**Serum metabolites of healthy female Holstein calves (negative-ion LC-MS)**

Serum was taken from healthy female Holstein calves that served as controls in a study of naturally occurring bovine respiratory disease. Metabolites were profiled by untargeted reversed-phase liquid chromatography–mass spectrometry in negative ionization mode and annotated against spectral databases, so identities are putative.

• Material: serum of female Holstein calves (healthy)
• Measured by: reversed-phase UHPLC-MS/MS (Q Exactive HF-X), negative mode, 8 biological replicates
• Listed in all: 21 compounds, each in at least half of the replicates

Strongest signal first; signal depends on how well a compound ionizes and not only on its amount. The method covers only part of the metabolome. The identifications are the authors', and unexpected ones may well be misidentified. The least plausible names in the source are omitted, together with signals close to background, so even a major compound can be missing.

Cholic acid; Deoxycholic acid; Hydroquinone sulfate; 4-Ethylphenyl sulfate; 12,13-DiHOME; Hippuric acid; Hexadecanedioic acid; LPC 14:0; Equol 4'-O-glucuronide; Uridine; Enterolactone glucuronide; Phenyllactic acid; Glutamic acid; N2-Acetylornithine; Serine; Xanthosine; Pyrogallol-1-O-sulfate; PE 38:5; Riboflavin; N-Acetyltyrosine.
N-Acetyltryptophan.

Cholic and deoxycholic acid rank at the top, alongside conjugates of gut-microbial and plant-derived compounds such as hydroquinone sulfate, 4-ethylphenyl sulfate, hippuric acid (a glycine conjugate), and equol and enterolactone glucuronides. These reflect the forage diet and hindgut and rumen fermentation. Only a small annotated subset is listed, and negative-mode reversed-phase analysis favours acidic compounds over amino acids.